Ketoleucine

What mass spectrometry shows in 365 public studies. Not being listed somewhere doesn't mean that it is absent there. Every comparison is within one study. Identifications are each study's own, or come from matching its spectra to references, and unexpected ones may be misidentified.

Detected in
  blood plasma (Homo sapiens): 33 studies
  blood serum (Homo sapiens): 31 studies
  blood serum (Mus musculus): 26 studies
  feces (Mus musculus): 23 studies
  feces (Homo sapiens): 18 studies
  liver (Mus musculus): 12 studies
  blood plasma (Mus musculus): 9 studies
  cecal contents (Mus musculus): 8 studies
  urine (Homo sapiens): 6 studies
  colon contents (Mus musculus): 6 studies
  blood serum (Rattus norvegicus): 6 studies
  rumen fluid (Bos taurus): 5 studies
  blood (Homo sapiens): 4 studies
  blood plasma (Bos taurus): 3 studies
  gastrocnemius muscle (Mus musculus): 3 studies
  heart (Mus musculus): 3 studies
  blood serum (Sus scrofa): 3 studies
  milk (Bos taurus): 2 studies
  blood serum (Capra hircus): 2 studies
  blood plasma (Equus caballus): 2 studies
  cultured cells (Escherichia coli): 2 studies
  cecal contents (Gallus gallus): 2 studies
  HEK293 cells (Homo sapiens): 2 studies
  saliva (Homo sapiens): 2 studies
  cerebrospinal fluid (Homo sapiens): 2 studies
  breast milk (Homo sapiens): 2 studies
  cultured cells (Klebsiella pneumoniae): 2 studies
  intestinal contents (Larimichthys crocea): 2 studies
  brown adipocytes (Mus musculus): 2 studies
  colon (Mus musculus): 2 studies
  intestinal contents (Mus musculus): 2 studies
  rumen fluid (Ovis aries): 2 studies
  cultured cells (Prochlorococcus marinus): 2 studies
  liver (Rattus norvegicus): 2 studies
  cecal content (Rattus norvegicus): 2 studies
  feces (Rattus norvegicus): 2 studies
  whey (Acetobacter fabarum with Lactococcus lactis with Bos taurus): 1 study
  whey (Acetobacter ghanensis with Lactococcus lactis with Bos taurus): 1 study
  intestinal contents (Acrossocheilus fasciatus): 1 study
  leaf (Amaranthus caudatus): 1 study
  leaf (Amaranthus cruentus): 1 study
  leaf (Amaranthus hypochondriacus): 1 study
  feces (Andrias davidianus): 1 study
  hindgut (Apis mellifera): 1 study
  liver (Aquarana catesbeiana): 1 study
  whole plant (Arabidopsis thaliana): 1 study
  leaf (Arabidopsis thaliana): 1 study
  leaf (Arabidopsis thaliana with Pseudomonas syringae): 1 study
  cultured cells (Auxenochlorella pyrenoidosa): 1 study
  cultured cells (Bacillus siamensis): 1 study
  taproot (Beta vulgaris): 1 study
  whole larva (Bombyx mori): 1 study
  milk (Bos grunniens): 1 study
  jejunum (Bos grunniens): 1 study
  jejunum (Bos grunniens with Escherichia coli): 1 study
  jejunum (Bos grunniens with Escherichia coli with Pediococcus pentosaceus): 1 study
  blood serum (Bos taurus): 1 study
  feces (Bos taurus): 1 study
  MDBK cells (Bos taurus): 1 study
  rectal contents (Bos taurus): 1 study
  colostrum (Bos taurus): 1 study
  mammary gland (Bos taurus): 1 study
  milk (Bubalus bubalis): 1 study
  leaf (Camellia sinensis): 1 study
  milk (Camelus bactrianus): 1 study
  blood plasma (Capra hircus): 1 study
  rectal contents (Capra hircus): 1 study
  uterus (Capra hircus): 1 study
  antler tip mesenchyme (Cervus nippon): 1 study
  cultured cells (Chlamydomonas reinhardtii): 1 study
  cultured cells (Chlorella): 1 study
  CHO cells (Cricetulus griseus): 1 study
  hypocotyl (Cucurbita moschata): 1 study
  root (Cucurbita pepo): 1 study
  whole body (Drosophila melanogaster): 1 study
  milk (Equus asinus): 1 study
  milk (Equus caballus): 1 study
  feces (Felis catus): 1 study
  lung (Gallus gallus): 1 study
  lung (Gallus gallus with Avian orthoavulavirus 1): 1 study
  ileal contents (Gallus gallus): 1 study
  intestinal contents (Gallus gallus): 1 study
  feces (Gallus gallus): 1 study
  subcutaneous adipose tissue (Gallus gallus domesticus): 1 study
  mycelium (Glomerella cingulata): 1 study
  cultured cells (Hannaella zeae): 1 study
  cultured cells (Heterosigma akashiwo): 1 study
  HCCLM3 cells (Homo sapiens): 1 study
  carotid atherosclerotic plaque (Homo sapiens): 1 study
  vagina (Homo sapiens): 1 study
  colostrum (Homo sapiens): 1 study
  U2OS cells (Homo sapiens): 1 study
  dried blood spot (Homo sapiens): 1 study
  AGS cells (Homo sapiens): 1 study
  THLE-2 cells (Homo sapiens): 1 study
  left atrial appendage (Homo sapiens): 1 study
  skin fibroblasts (Homo sapiens): 1 study
  tear fluid (Homo sapiens): 1 study
  platelets (Homo sapiens): 1 study
  kidney (Homo sapiens): 1 study
  biliary organoids (Homo sapiens): 1 study
  podocytes (Homo sapiens): 1 study
  A2780/DDP cells (Homo sapiens): 1 study
  bronchial epithelial lining fluid (Homo sapiens): 1 study
  sputum (Homo sapiens): 1 study
  Ramos cells (Homo sapiens): 1 study
  ciPTEC cells (Homo sapiens): 1 study
  skin (Homo sapiens): 1 study
  patient-derived xenograft tumor (Homo sapiens with Mus musculus): 1 study
  breast tumor (Homo sapiens): 1 study
  meconium (Homo sapiens): 1 study
  leukocytes (Homo sapiens): 1 study
  cerebrospinal fluid (Homo sapiens with Trypanosoma brucei): 1 study
  blood plasma (Homo sapiens with Trypanosoma brucei): 1 study
  THP-1 cells (Homo sapiens): 1 study
  MIA PaCa-2 cells (Homo sapiens): 1 study
  semen (Homo sapiens): 1 study
  MCF-7 cells (Homo sapiens): 1 study
  MDA-MB-231 cells (Homo sapiens): 1 study
  red blood cells (Homo sapiens): 1 study
  milk (Homo sapiens): 1 study
  pancreatic islets (Homo sapiens): 1 study
  glioblastoma xenograft (Homo sapiens with Mus musculus): 1 study
  nasal mucus (Homo sapiens): 1 study
  pancreas (Homo sapiens): 1 study
  Panc 10.05 cells (Homo sapiens): 1 study
  ISE6 cells (Ixodes scapularis): 1 study
  ISE6 cells (Ixodes scapularis with Anaplasma phagocytophilum): 1 study
  ISE6 cells (Ixodes scapularis with Borrelia burgdorferi): 1 study
  ISE6 cells (Ixodes scapularis with Rickettsia buchneri): 1 study
  leaf (Kandelia obovata): 1 study
  cultured cells (Komagataella phaffii): 1 study
  fermented milk (Lactococcus lactis with Bos taurus): 1 study
  whey (Lactococcus lactis with Bos taurus): 1 study
  anterior insular cortex (Macaca fascicularis): 1 study
  parietal cortex (Macaca fascicularis): 1 study
  primary visual cortex (Macaca fascicularis): 1 study
  hemolymph (Macrobrachium rosenbergii): 1 study
  root (Medicago sativa): 1 study
  seed (Medicago truncatula): 1 study
  cultured cells (Mesotaenium endlicherianum): 1 study
  hippocampus (Mus musculus): 1 study
  enthesis interstitial fluid (Mus musculus): 1 study
  tumor-associated macrophages (Mus musculus): 1 study
  femur (Mus musculus): 1 study
  feces (Mus musculus with Rhizopus microsporus): 1 study
  RAW264.7 cells (Mus musculus): 1 study
  jejunum (Mus musculus): 1 study
  feces (Mus musculus with Limosilactobacillus fermentum): 1 study
  brain (Mus musculus): 1 study
  colonic contents (Mus musculus): 1 study
  intestinal contents (Mus musculus with Escherichia coli): 1 study
  kidney (Mus musculus): 1 study
  epididymal white adipose tissue (Mus musculus): 1 study
  skeletal muscle (Mus musculus): 1 study
  visceral white adipose tissue (Mus musculus): 1 study
  embryonic stem cells (Mus musculus): 1 study
  prostate (Mus musculus): 1 study
  placenta (Mus musculus): 1 study
  fetal serum (Mus musculus): 1 study
  quadriceps muscle (Mus musculus): 1 study
  urine (Mus musculus): 1 study
  embryonic fibroblasts (Mus musculus): 1 study
  induced renal tubular epithelial cells (Mus musculus): 1 study
  mIMCD-3 cells (Mus musculus): 1 study
  cerebral cortex (Mus musculus): 1 study
  striatum (Mus musculus): 1 study
  cultured cells (Nostoc sp.): 1 study
  liver (Oncorhynchus mykiss): 1 study
  aortic valve (Oryctolagus cuniculus): 1 study
  blood plasma (Oryctolagus cuniculus): 1 study
  developing grain (Oryza sativa): 1 study
  leaf (Oryza sativa): 1 study
  grain (Oryza sativa): 1 study
  blood plasma (Ovis aries): 1 study
  rumen contents (Ovis aries): 1 study
  milk (Ovis aries): 1 study
  cultured cells (Pasteurella multocida): 1 study
  gill (Penaeus vannamei): 1 study
  hepatopancreas (Penaeus vannamei): 1 study
  cultured cells (Pseudomonas aeruginosa): 1 study
  esophagus (Rattus norvegicus): 1 study
  kidney (Rattus norvegicus): 1 study
  intestinal contents (Rattus norvegicus): 1 study
  INS-1 cells (Rattus norvegicus): 1 study
  blood plasma (Rattus norvegicus): 1 study
  feces (Rhinolophus ferrumequinum): 1 study
  cultured cells (Salmonella enterica): 1 study
  intestine (Seriola dumerili): 1 study
  liver (Silurus meridionalis): 1 study
  intestinal contents (Siniperca chuatsi): 1 study
  leaf (Solanum lycopersicum): 1 study
  root tip (Solanum lycopersicum): 1 study
  root (Sorghum bicolor): 1 study
  cultured cells (Staphylococcus aureus): 1 study
  cultured cells (Streptomyces clavuligerus): 1 study
  cultured cells (Streptomyces coelicolor): 1 study
  blood plasma (Sus scrofa): 1 study
  cervix (Sus scrofa): 1 study
  endometrium (Sus scrofa): 1 study
  placenta (Sus scrofa): 1 study
  liver (Sus scrofa): 1 study
  feces (Sus scrofa): 1 study
  heart (Sus scrofa): 1 study
  milk (Sus scrofa): 1 study
  immature Sertoli cells (Sus scrofa): 1 study
  ileum (Sus scrofa): 1 study
  cultured cells (Synechococcus sp.): 1 study
  pupa (Telenomus remus): 1 study
  feces (Trachemys scripta elegans): 1 study
  mycelium (Verticillium dahliae): 1 study
  leaf (Vitis vinifera): 1 study
  grassland soil (microbial community): 1 study
  anaerobic microcosm (microbial community): 1 study
  plastisphere (microbial community): 1 study
  agricultural soil (microbial community): 1 study
  rhizosphere (microbial community with Nicotiana tabacum): 1 study
  supragingival dental plaque (microbial community with Homo sapiens): 1 study

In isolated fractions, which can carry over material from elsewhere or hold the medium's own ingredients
  cultured cells, culture medium (Enterococcus faecium): 2 studies
  cultured cells, culture medium (Enterococcus faecalis): 1 study
  cultured cells, culture medium (Escherichia coli): 1 study
  culture medium (Escherichia coli): 1 study
  PANC-1 cells, culture medium (Homo sapiens): 1 study
  urine, extracellular vesicles (Homo sapiens): 1 study
  Ect1/E6E7 cells, culture medium (Homo sapiens): 1 study
  Ect1/E6E7 cells, culture medium (Homo sapiens with Gardnerella vaginalis): 1 study
  Ect1/E6E7 cells, culture medium (Homo sapiens with Lactobacillus crispatus): 1 study
  End1/E6E7 cells, culture medium (Homo sapiens): 1 study
  End1/E6E7 cells, culture medium (Homo sapiens with Gardnerella vaginalis): 1 study
  End1/E6E7 cells, culture medium (Homo sapiens with Lactobacillus crispatus): 1 study
  VK2/E6E7 cells, culture medium (Homo sapiens): 1 study
  VK2/E6E7 cells, culture medium (Homo sapiens with Gardnerella vaginalis): 1 study
  VK2/E6E7 cells, culture medium (Homo sapiens with Lactobacillus crispatus): 1 study
  glioblastoma stem cells, culture medium (Homo sapiens): 1 study
  glioblastoma stem cells, culture medium (Homo sapiens with Rattus norvegicus): 1 study
  cultured cells, culture medium (Lacticaseibacillus rhamnosus): 1 study
  cultured cells, culture medium (Morganella morganii): 1 study
  bone marrow-derived macrophages, culture medium (Mus musculus): 1 study
  MSIE cells, culture medium (Mus musculus): 1 study
  root, root exudates (Musa acuminata): 1 study
  cultured cells, culture medium (Prochlorococcus marinus): 1 study
  cultured cells, culture medium (Proteus mirabilis): 1 study
  cultured cells, culture medium (Providencia stuartii): 1 study
  cultured cells, culture medium (Pseudarthrobacter oxydans): 1 study
  brain organoids, culture medium (Rattus norvegicus): 1 study
  seawater, dissolved metabolites (Siderastrea siderea): 1 study
  cultured cells, culture medium (Staphylococcus epidermidis): 1 study
  cultured cells, culture medium (Staphylococcus saprophyticus): 1 study
  synthetic bacterial community culture, culture medium (microbial community): 1 study
  coral reef seawater, dissolved organic matter (microbial community): 1 study

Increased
  cisplatin-resistant human A2780/DDP ovarian cancer cells | cisplatin (10 µM, 24 h) vs control | 3x (n=3)
  whole blood of healthy young human volunteers | 58 h vs 10 h fasting | 2.4x (n=4)
  blood plasma of healthy young human volunteers | 34 h vs 10 h fasting | 1.8x (n=4)
  blood plasma of healthy young human volunteers | 58 h vs 10 h fasting | 2.7x (n=4)
  venous blood serum of healthy adult men | after maximal exercise vs at rest, endurance athletes | 1.9x (n=11)
  venous blood serum of healthy adult men | after maximal exercise vs at rest, natural bodybuilders | 1.5x (n=9)
  venous blood serum of healthy adult men | after maximal exercise vs at rest, sprinters | 1.6x (n=8)
  caecal contents of juvenile BALB/c mice | LPS+OVA airway inflammation vs PBS control, females | 2.5x (n=5)
  cell-wall deficient Chlamydomonas reinhardtii CC-400 cw15 cells grown in light in TAP medium | nitrogen deprivation 12 h vs 0 h | 4.8x (n=3)
  cell-wall deficient Chlamydomonas reinhardtii CC-400 cw15 cells grown in light in TAP medium | nitrogen deprivation 24 h vs 0 h | 10x (n=3)
  Escherichia coli K-12 cells grown in shake flasks | acetate vs glucose as carbon source | 4x (n=3)
  Escherichia coli K-12 cells grown in shake flasks | fructose vs glucose as carbon source | 1.7x (n=3)
  Escherichia coli K-12 cells grown in shake flasks | fumarate vs glucose as carbon source | 2.4x (n=3)
  Escherichia coli K-12 cells grown in shake flasks | galactose vs glucose as carbon source | 1.9x (n=3); this study has 9 more such comparisons
  Staphylococcus aureus RN4220 cells grown 5 h in basic medium | adapted citZ mutant vs initial transformant, both carrying pD4-19 | 1.5x (n=3)
  spent culture medium of axenic Prochlorococcus cultures | MIT9313 (LLIV) vs MIT9301 (HLII), both at 10 µmol photons/m2/s | 2.8x (n=3)
  Mesotaenium endlicherianum SAG 12.97 cells grown on solid medium | UV-B for 3 h vs control light at 3 h | 12x (n=3)
  Mesotaenium endlicherianum SAG 12.97 cells grown on solid medium | 3 h UV-B vs control light, at 4 h | 9.9x (n=3)
  Mesotaenium endlicherianum SAG 12.97 cells grown on solid medium | 3 h UV-B vs control light, at 5 h | 5.2x (n=3)
  Mesotaenium endlicherianum SAG 12.97 cells grown on solid medium | 3 h UV-B vs control light, at 6 h | 9.2x (n=3)
  feces of male C57BL/6N mice | 1% mucin in drinking water (1 month) vs normal water | 2.6x (n=5)
  human feces | inflammatory bowel disease vs healthy controls | 6.1x (n=43)
  hepatopancreas of Pacific white shrimp (Penaeus vannamei) | hemocyanin RNAi knockdown vs EGFP dsRNA control | 2.5x (n=10)
  kidney of Sprague-Dawley rats | podophyllotoxin (20 mg/kg/day) vs control | 2.2x (n=7)
  leaves of 5-week-old Arabidopsis thaliana plants (Col-0 background) | P. syringae DC3000 vs mock (72 h), wild type Col-0 | 1.6x (n=4)
  leaves of 5-week-old Arabidopsis thaliana plants (Col-0 background) | P. syringae DC3000 vs mock (72 h), med16 mutant | 1.7x (n=4)
  leaves of 5-week-old Arabidopsis thaliana plants (Col-0 background) | P. syringae DC3000 vs mock (72 h), med18 mutant | 1.8x (n=4)
  leaves of 5-week-old Arabidopsis thaliana plants (Col-0 background) | P. syringae DC3000 vs mock (24 h), med25 mutant | 1.6x (n=4); this study has 3 more such comparisons
  lyophilized dairy products made from cow's milk | yogurt (fermented) vs non-fermented milk | 4.8x (n=5)
  human Ramos Burkitt lymphoma cells | oligomycin (1 µM overnight) vs untreated, wild type | 2.2x (n=4)
  red blood cells separated from blood of healthy young human volunteers | 58 h vs 10 h fasting | 2.3x (n=4)
  roots of Cucurbita pepo cv. Xinhu 105 seedlings | hydrogen-rich water vs water, both with 200 mM NaCl (1 day) | 2.5x (n=3)

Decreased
  culture supernatant of mouse bone marrow-derived macrophages | LPS (4 h) then ATP (30 min) vs unstimulated, wild type | 1.7x (n=8)
  culture supernatant of mouse bone marrow-derived macrophages | LPS (4 h) then ATP (30 min) vs unstimulated, Nlrp3 knockout | 2.2x (n=8)
  cecal contents of male C57BL/6J mice | high-fat diet vs normal chow, both under normal light/dark cycle | 6.3x (n=6)
  dehulled developing grains from superior spikelets of field-grown rice | elevated temperature vs ambient, superior spikelets at 15 days after flowering | 2.2x (n=6)
  feces of mice | non-absorbable antibiotics vs saline, both after total lung irradiation | 6.8x (n=6)
  feces of Collaborative Cross mice | 8 weeks after transfer to LBNL (LBNL chow) vs at UNC (UNC chow) | 1.7x (n=48)
  feces of male BALB/c mice | sulfasalazine 500 mg/kg vs vehicle, both with 3% DSS colitis | 1.6x (n=8)
  hearts of 15-week-old male FVB mice | ERRα knockout vs wild type | 1.5x (n=8)
  hindguts of gnotobiotic Apis mellifera carnica worker bees | colonized with full BeeCom vs microbiota-deprived | 44x (n=10)
  leaves of 5-week-old Arabidopsis thaliana plants (Col-0 background) | med25 mutant vs wild type, both 72 h after P. syringae infection | 1.6x (n=4)
  liver of male C57BL/6J mice | carbon tetrachloride-induced acute liver injury vs olive oil control | 3.5x (n=7)
  liver tissue of mice with MAFLD-associated hepatocellular carcinoma | intermittent fasting vs control | 3.2x (n=5)
  human MCF-7 breast cancer cells | methylation-defective PKM2 (3RK) vs wild-type PKM2, both re-expressed in PKM2 knockout cells | 2x (n=4)
  dorsolateral prostate lobes of 24-week-old FVB mice | Hi-MYC vs wild type, both on high-fat diet | 1.9x (n=6)
  roots of Cucurbita pepo cv. Xinhu 105 seedlings | 200 mM NaCl vs water (1 day) | 3.9x (n=3)
  taproots of greenhouse-grown sugarbeet (Beta vulgaris) plants | 120 d storage at 12 °C vs at harvest | 1.8x (n=6)

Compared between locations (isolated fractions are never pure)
  Homo sapiens | red blood cells vs plasma, after 10 h fasting | 1.8x lower (n=4)
  Solanum lycopersicum | root tip vs leaf, control plants | 2x lower (n=6)